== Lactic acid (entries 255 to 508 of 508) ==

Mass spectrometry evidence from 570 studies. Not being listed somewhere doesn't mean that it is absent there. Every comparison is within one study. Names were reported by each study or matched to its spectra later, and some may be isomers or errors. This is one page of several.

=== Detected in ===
heart left ventricle (Mus musculus)	1 study
feces (Mus musculus with Rhizopus microsporus)	1 study
Kupffer cells (Mus musculus)	1 study
BV-2 cells (Mus musculus)	1 study
frontal lobe (Mus musculus)	1 study
hippocampus (Mus musculus)	1 study
4T1 tumor (Mus musculus)	1 study
MSIE cells (Mus musculus)	1 study
MC3T3-E1 cells (Mus musculus)	1 study
mammary epithelial organoids (Mus musculus)	1 study
subcutaneous adipose tissue (Mus musculus)	1 study
lung (Mus musculus)	1 study
liver tumor (Mus musculus)	1 study
J2 macrophages (Mus musculus)	1 study
J2 macrophages (Mus musculus with Cowpox virus)	1 study
intestinal contents (Mus musculus with Escherichia coli)	1 study
stomach (Mus musculus)	1 study
lens (Mus musculus)	1 study
lens fiber cells (Mus musculus)	1 study
epididymal white adipose tissue (Mus musculus)	1 study
skeletal muscle (Mus musculus)	1 study
visceral white adipose tissue (Mus musculus)	1 study
embryonic stem cells (Mus musculus)	1 study
prostate (Mus musculus)	1 study
fetal serum (Mus musculus)	1 study
Th1 cells (Mus musculus)	1 study
entorhinal cortex (Mus musculus)	1 study
primary visual cortex (Mus musculus)	1 study
embryonic fibroblasts (Mus musculus)	1 study
induced renal tubular epithelial cells (Mus musculus)	1 study
mIMCD-3 cells (Mus musculus)	1 study
uterus (Mus musculus)	1 study
peritoneal macrophages (Mus musculus)	1 study
hematopoietic stem cells (Mus musculus)	1 study
macrophages (Mus musculus)	1 study
striatum (Mus musculus)	1 study
blood serum (Mus musculus with Babesia microti)	1 study
spleen (Mus musculus)	1 study
spleen (Mus musculus with Vibrio parahaemolyticus)	1 study
articular cartilage (Mus musculus)	1 study
Hoxb8-ER immortalized myeloid progenitors (Mus musculus)	1 study
post-larva (Mytilus edulis)	1 study
leaf (Nicotiana tabacum with Enterobacter hormaechei)	1 study
leaf (Nicotiana tabacum)	1 study
head kidney monocytes/macrophages (Oreochromis niloticus)	1 study
aortic valve (Oryctolagus cuniculus)	1 study
grain (Oryza sativa)	1 study
rumen fluid (Ovis aries)	1 study
colonic contents (Ovis aries)	1 study
blood serum (Ovis aries)	1 study
rumen contents (Ovis aries)	1 study
root (Paeonia lactiflora)	1 study
fruit (Panax ginseng)	1 study
fibrous root (Panax notoginseng)	1 study
root (Panicum virgatum with Laccaria bicolor)	1 study
gill (Penaeus vannamei)	1 study
hepatopancreas (Penaeus vannamei)	1 study
cultured cells (Phaeodactylum tricornutum)	1 study
mycelium (Phytophthora nicotianae)	1 study
leaf (Pisum sativum)	1 study
phloem (Populus tremula)	1 study
cambium (Populus tremula)	1 study
expanding xylem (Populus tremula)	1 study
mature xylem (Populus tremula)	1 study
root (Populus tremula × Populus tremuloides)	1 study
cultured cells (Prochlorococcus marinus)	1 study
cultured cells (Prymnesium sp.)	1 study
cultured cells (Pseudomonas aeruginosa)	1 study
thallus (Ramalina farinacea)	1 study
colon (Rattus norvegicus)	1 study
esophagus (Rattus norvegicus)	1 study
trigeminal nucleus caudalis (Rattus norvegicus)	1 study
urine (Rattus norvegicus)	1 study
left ventricle (Rattus norvegicus)	1 study
INS-1 cells (Rattus norvegicus)	1 study
NRK-49F cells (Rattus norvegicus)	1 study
intestine (Seriola dumerili)	1 study
leaf (Solanum habrochaites)	1 study
glandular trichome (Solanum habrochaites)	1 study
ovary (Solanum lycopersicum)	1 study
leaf (Solanum lycopersicum)	1 study
glandular trichome (Solanum lycopersicum)	1 study
biofilm (Staphylococcus aureus)	1 study
biofilm (Streptococcus mutans)	1 study
cultured cells (Streptococcus pyogenes)	1 study
cultured cells (Streptomyces virginiae)	1 study
embryo (Strongylocentrotus purpuratus)	1 study
cecal content (Sus scrofa)	1 study
colon contents (Sus scrofa)	1 study
placenta (Sus scrofa)	1 study
milk (Sus scrofa)	1 study
liver (Sus scrofa)	1 study
sausage (Sus scrofa)	1 study
feces (Sus scrofa)	1 study
feces (Taeniopygia guttata)	1 study
cultured cells (Thalassiosira sp.)	1 study
bloodstream form (Trypanosoma brucei)	1 study
leaf (Undaria pinnatifida)	1 study
cultured cells (Vibrio parahaemolyticus)	1 study
leaf (Vitis vinifera)	1 study
leaf (Withania somnifera)	1 study
grassland soil (microbial community)	1 study
forest soil (microbial community)	1 study
rhizosphere soil (microbial community with Saposhnikovia divaricata)	1 study
rhizosphere soil (microbial community with Solanum lycopersicum)	1 study
rhizosphere soil (microbial community with Solanum lycopersicum with Ralstonia solanacearum)	1 study
rhizosphere (microbial community)	1 study
rhizosphere soil (microbial community)	1 study
plastisphere (microbial community)	1 study
fermented vegetable (microbial community with Brassica napus with Allium chrysanthum)	1 study
hot spring microbial mat (microbial community)	1 study
supragingival dental plaque (microbial community with Homo sapiens)	1 study
hindgut (microbial community with Bombus terrestris)	1 study
rhizosphere soil (microbial community with Glycine max)	1 study
sediment porewater (microbial community)	1 study

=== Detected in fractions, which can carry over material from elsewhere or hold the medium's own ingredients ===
cultured cells, culture medium (Saccharomyces cerevisiae)	2 studies
cultured cells, extracellular vesicles (Alicyclobacillus acidoterrestris)	1 study
seedling, exudate (Arabidopsis thaliana)	1 study
leaf surface, surface wash (Arabidopsis thaliana)	1 study
culture medium (Bos taurus with Candida albicans)	1 study
culture medium (Bos taurus with Staphylococcus aureus)	1 study
culture medium (Bos taurus with Candida albicans with Staphylococcus aureus)	1 study
root exudates (Brassica rapa)	1 study
duodenum, mucus (Camelus bactrianus)	1 study
jejunum, mucus (Camelus bactrianus)	1 study
ileum, mucus (Camelus bactrianus)	1 study
cultured cells, culture medium (Enterococcus faecalis)	1 study
cultured cells, culture medium (Enterococcus faecium)	1 study
cultured cells, cell extract (Escherichia coli)	1 study
cultured cells, outer membrane vesicles (Escherichia coli)	1 study
culture medium (Escherichia coli)	1 study
cell lysate, cell extract (Escherichia coli)	1 study
cultured cells, culture medium (Escherichia coli)	1 study
root exudate (Haloxylon ammodendron)	1 study
blood plasma, extracellular vesicles (Homo sapiens)	1 study
Ect1/E6E7 cells, culture medium (Homo sapiens)	1 study
Ect1/E6E7 cells, culture medium (Homo sapiens with Gardnerella vaginalis)	1 study
Ect1/E6E7 cells, culture medium (Homo sapiens with Lactobacillus crispatus)	1 study
End1/E6E7 cells, culture medium (Homo sapiens)	1 study
End1/E6E7 cells, culture medium (Homo sapiens with Gardnerella vaginalis)	1 study
End1/E6E7 cells, culture medium (Homo sapiens with Lactobacillus crispatus)	1 study
VK2/E6E7 cells, culture medium (Homo sapiens)	1 study
VK2/E6E7 cells, culture medium (Homo sapiens with Gardnerella vaginalis)	1 study
VK2/E6E7 cells, culture medium (Homo sapiens with Lactobacillus crispatus)	1 study
glioblastoma stem cells, culture medium (Homo sapiens)	1 study
glioblastoma stem cells, culture medium (Homo sapiens with Rattus norvegicus)	1 study
Caco-2 cells, culture medium (Homo sapiens)	1 study
leaf, apoplast (Hordeum vulgare)	1 study
leaf, apoplast (Hordeum vulgare with Xanthomonas translucens)	1 study
cultured cells, culture medium (Lacticaseibacillus rhamnosus)	1 study
cultured cells, culture medium (Lactiplantibacillus plantarum)	1 study
cultured cells, culture medium (Lactobacillus crispatus)	1 study
cultured cells, outer membrane vesicles (Lactococcus lactis)	1 study
leaf surface, surface exudates (Lactuca sativa with Escherichia coli)	1 study
cultured cells, culture medium (Limosilactobacillus fermentum)	1 study
cultured cells, culture medium (Marinobacter adhaerens)	1 study
MSIE cells, culture medium (Mus musculus)	1 study
mammary epithelial organoids, culture medium (Mus musculus)	1 study
mammary gland, culture medium (Mus musculus)	1 study
adipocytes differentiated from stromal vascular cells, culture medium (Mus musculus)	1 study
root, root exudates (Musa acuminata)	1 study
root, root exudates (Plantago lanceolata)	1 study
cultured cells, culture medium (Providencia stuartii)	1 study
brain organoids, culture medium (Rattus norvegicus)	1 study
cultured cells, culture medium (Rhizopus microsporus)	1 study
cultured cells, culture medium (Saccharomyces cerevisiae with Weissella confusa)	1 study
cultured cells, extracellular vesicles (Shewanella oneidensis)	1 study
cultured cells, culture medium (Staphylococcus aureus)	1 study
cultured cells, culture medium (Streptomyces sp. HU2014)	1 study
cultured cells, culture medium (Weissella confusa)	1 study
biological soil crust, soil water (microbial community)	1 study

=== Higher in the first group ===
human A549 lung adenocarcinoma cells | influenza A H1N1 (WSN) infection vs mock | 1.8× (n=6)
EDTA blood plasma from fasting healthy adults | blood held at 37 °C vs 4 °C before centrifugation, fasting donors | 2.6× (n=66)
EDTA blood plasma from non-fasting healthy adults | blood held at 37 °C vs 4 °C before centrifugation, non-fasting donors | 2× (n=51)
venous blood serum of healthy adult men | after maximal exercise vs at rest, untrained men | 7.4× (n=7)
venous blood serum of healthy adult men | after maximal exercise vs at rest, endurance athletes | 5.3× (n=11)
venous blood serum of healthy adult men | after maximal exercise vs at rest, natural bodybuilders | 6.3× (n=9)
venous blood serum of healthy adult men | after maximal exercise vs at rest, sprinters | 7.1× (n=8)
bone marrow-derived macrophages from male C57BL/6 mice, differentiated with L929-conditioned medium | LPS (6 h) vs unstimulated | 1.6× (n=4)
bone marrow-derived macrophages from male C57BL/6 mice, differentiated with L929-conditioned medium | LPS (6 h) vs none, both IFN-γ-primed | 1.6× (n=4)
splenic CD8+ T cells from 8-week-old C57BL/6J mice, cultured in vitro | 48 h activation vs naive (0 h) | 4.3× (n=3)
splenic CD8+ T cells from 8-week-old C57BL/6J mice, cultured in vitro | 96 h after activation vs naive (0 h) | 3.2× (n=3)
Aeromonas veronii C4 cells | ssrA (tmRNA) deletion vs wild type | 2× (n=6)
enterotoxigenic Escherichia coli (ETEC) cells grown 18 h in LB medium | phage-resistant mutant WRP vs wild type | 1.8× (n=6)
culture supernatant of Saccharomyces cerevisiae F23 | Weissella confusa-conditioned medium vs fresh YPDM | 5.5× (n=3)
cell-wall deficient Chlamydomonas reinhardtii CC-400 cw15 cells grown in light in TAP medium | nitrogen deprivation 24 h vs 0 h | 3× (n=3)
Streptococcus pneumoniae D39 cells grown in chemically defined medium | manganese stress vs untreated | 7.2× (n=6)
Streptococcus pneumoniae D39 cells grown in chemically defined medium | zinc stress vs untreated | 22× (n=6)
Streptococcus pneumoniae D39 cells grown in chemically defined medium | lctO mutant vs wild type | 22× (n=6)
Streptococcus pneumoniae D39 cells grown in chemically defined medium | spxB lctO double mutant vs wild type | 13× (n=6)
DMEM/F12 culture medium | E. coli-conditioned vs fresh DMEM/F12 medium | 16× (n=5)
feces of adult C57BL/6J mice | DSS-induced colitis vs untreated control | 1.8× (n=8)
feces of mice | high-fat diet vs control diet | 210× (n=3)
feces of C57BL/6 mice | chronic DSS colitis vs normal control | 2.4× (n=5)
faeces of 8-week-old male C57BL/6 mice | antibiotic cocktail (3 days) vs untreated | 5.7× (n=38)
colonic and rectal feces of neonatal Wistar rats | hypoxic-ischemic brain damage vs sham surgery, both given saline | 5.1× (n=6)
feces of 12-day-old Ross 308 broiler chickens | delayed placement (24 h) vs direct placement, Ross 308 chicks | 2× (n=11)
human feces | inflammatory bowel disease vs healthy controls | 3.6× (n=43)
feces of human patients with intracranial aneurysms | aneurysmal subarachnoid hemorrhage vs unruptured intracranial aneurysm | 5.6× (n=15)
Huang Suan fermented vegetable made from young rapeseed pods and Allium chrysanthum | fermentation day 15 vs day 0 | 2× (n=3)
Huang Suan fermented vegetable made from young rapeseed pods and Allium chrysanthum | fermentation day 20 vs day 0 | 2.1× (n=3)
hearts of 15-week-old male FVB mice | ErbB2 knock-in plus ERRα knockout vs wild type | 1.5× (n=8)
hepatopancreas of Pacific white shrimp (Penaeus vannamei) | hemocyanin RNAi knockdown vs EGFP dsRNA control | 3.7× (n=10)
mouse immortalized bone marrow-derived macrophages (iBMDM) | 200 µM KIC vs DMEM control, 2 h | 1.8× (n=4)
immortalized mouse J2 macrophages | cowpox virus infection (MOI 0.5, 24 h) vs uninfected | 2.1× (n=6)
resected lung tissue from patients with early-stage lung adenocarcinoma | early-stage lung adenocarcinoma tumour vs paired normal adjacent tissue | 2.4× (n=65)
spent culture medium of 3D organoids grown from primary mammary epithelial cells of TetO-cMYC/TetO-Neu/MMTV-rtTA mice | tumor (oncogenes induced) vs normal (never induced) | 4.6× (n=4)
spent culture medium of 3D organoids grown from primary mammary epithelial cells of TetO-cMYC/TetO-Neu/MMTV-rtTA mice | residual (oncogenes induced then withdrawn) vs normal (never induced) | 3.8× (n=4)
lyophilized dairy products made from cow's milk | yogurt (fermented) vs non-fermented milk | 280× (n=5)
human PC-3M prostate cancer cells | KMT9α siRNA knockdown vs control siRNA (72 h) | 1.6× (n=6)
rhizosphere soil of tomato (Solanum lycopersicum) plants | Ralstonia solanacearum inoculated vs uninoculated, both at 25 °C | 2.1× (n=6)
roots of Cucurbita pepo cv. Xinhu 105 seedlings | hydrogen-rich water vs water, both with 200 mM NaCl (1 day) | 15× (n=3)
salivary glands of Aedes aegypti mosquitoes | aaNAT1 RNAi vs GUS dsRNA control | 3.8× (n=3)
skin biopsies from the lower leg of older human adults | acute wound edge day 7 vs unwounded skin | 1.6× (n=13)
skin biopsies from the lower leg of older human adults | chronic venous ulcer edge vs unwounded skin | 1.7× (n=9)
tempe made from Glycine max soybeans fermented with a Rhizopus starter | sonication 15 min at 20 °C vs no sonication | 2.5× (n=3)
tempe made from Glycine max soybeans fermented with a Rhizopus starter | sonication 30 min at 20 °C vs no sonication | 9.3× (n=3)
tempe made from Glycine max soybeans fermented with a Rhizopus starter | sonication 45 min at 20 °C vs no sonication | 5.9× (n=3)
urine of male wildland firefighters | after 45-min intense exercise vs before | 2.5× (n=11)
uterus of adult female Kunming White mice | sesame oil-induced decidualized horn vs contralateral control horn, day 8 of pseudopregnancy | 2× (n=5)
bodies (thorax and abdomen) of adult male Drosophila melanogaster (w1118CS) | refed with glucose (1 h) vs fasted, on control diet | 2.3× (n=5)
bodies (thorax and abdomen) of adult male Drosophila melanogaster (w1118CS) | high sugar diet (7 days) vs control diet, both fasted | 1.6× (n=5)

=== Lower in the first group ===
human A549 lung carcinoma cells | Newcastle disease virus infection (MOI 3, 24 h) vs mock | 3.3× (n=5)
serum of adult COVID-19 patients without major comorbidities | critical vs asymptomatic COVID-19 | 1.7× (n=5)
cecal content of 7-week-old female C57BL/6 mice | Envigo (hyperparasitemia-susceptible) vs Jackson (resistant) vendor mice | 3.2× (n=6)
human ciPTEC-14.4 conditionally immortalized proximal tubule epithelial cells | serum-free medium (24 h) vs serum-containing medium | 1.6× (n=6)
exosomes (extracellular vesicles) isolated from cultures of Alicyclobacillus acidoterrestris DSM 3922 | acid stress at pH 2.5 vs control at pH 4.0 | 10× (n=4)
mycelium of Streptomyces strain KH13 (Streptomyces virginiae) scraped from CPDA plates | confrontation culture with fungal pathogen vs KH13 grown alone | 9.4× (n=3)
LB broth culture supernatant for Sphingomonas paucimobilis | Sphingomonas paucimobilis-conditioned vs uninoculated LB medium | 4.9× (n=3)
Streptococcus pneumoniae D39 cells grown in chemically defined medium | spxB mutant vs wild type | 4.4× (n=6)
Candida albicans SC5314-derived cells grown in YNB + 2% glucose for 12 h | ATP16 deletion vs wild type | 4.6× (n=6)
Candida albicans SC5314-derived cells grown in YNB + 2% glucose for 12 h | ATP16 deletion vs ATP16-complemented strain | 4.2× (n=6)
feces of male C57BL/6 mice | doxorubicin (5 mg/kg weekly, 5 weeks) vs saline | 2× (n=8)
feces of adult C57BL/6J mice | preventive D-lactate-free probiotic vs none, both with DSS colitis | 3.7× (n=10)
feces of adult C57BL/6J mice | therapeutic D-lactate-free probiotic vs none, both with DSS colitis | 3.1× (n=10)
feces of male BALB/c mice | paeonol 50 mg/kg vs vehicle, both with 3% DSS colitis | 2.4× (n=7)
feces of male BALB/c mice | paeonol 100 mg/kg vs vehicle, both with 3% DSS colitis | 2.9× (n=8)
feces of female C57BL/6J mice | antibiotic treatment vs untreated | 4.7× (n=8)
human HSC-3 oral squamous cell carcinoma cells | glucose deprivation (14 h) vs high glucose | 2.7× (n=5)
leaves of field-grown Vitis vinifera 'Malvasia Fina' vines | esca chlorotic leaves vs healthy vines | 1.6× (n=6)
leaves of field-grown Vitis vinifera 'Malvasia Fina' vines | esca scorched leaves vs healthy vines | 1.6× (n=6)
liver tissue of mice with MAFLD-associated hepatocellular carcinoma | intermittent fasting vs control | 1.6× (n=5)
needles of mature Cryptomeria fortunei trees | winter vs summer | 1.8× (n=3)
ovaries of Solanum lycopersicum cv. Micro-Tom plants | procera mutant vs wild type, unpollinated, 4 days after anthesis | 1.8× (n=6)
roots of Paeonia lactiflora (white peony) plants | fourth vs first sampling (60 days later), tea intercropping | 3.7× (n=3)
roots of Cucurbita pepo cv. Xinhu 105 seedlings | 200 mM NaCl vs water (1 day) | 2× (n=3)
roots of hydroponically grown peanut (Arachis hypogaea cv. Luhua 14) seedlings | NaCl stress (4 days) vs no salt | 2.2× (n=6)
roots of hydroponically grown peanut (Arachis hypogaea cv. Luhua 14) seedlings | salt stress then 3-day recovery vs no salt | 2.1× (n=4)
shoots of hydroponically grown peanut (Arachis hypogaea cv. Luhua 14) seedlings | salt stress then 3-day recovery vs no salt | 1.5× (n=6)
urine of female C57BL/6 mice | TCDD 30 µg/kg vs sesame oil vehicle (every 4 days, day 26) | 2.5× (n=4)
human glioblastoma UVW cells expressing the noradrenaline transporter | 2-deoxyglucose plus metformin (24 h) vs untreated | 3.2× (n=4)

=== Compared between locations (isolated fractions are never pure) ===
tangential cryosections of the stem wood-forming zone of mature Populus tremula trees | expanding xylem vs cambium | 1.5× lower (n=5)
Solanum habrochaites | glandular trichomes vs leaves, S. habrochaites LA1777 | 2.2× higher (n=3)
Camelus bactrianus mucus | ileal vs duodenal Peyer's patches | 1.6× higher (n=6)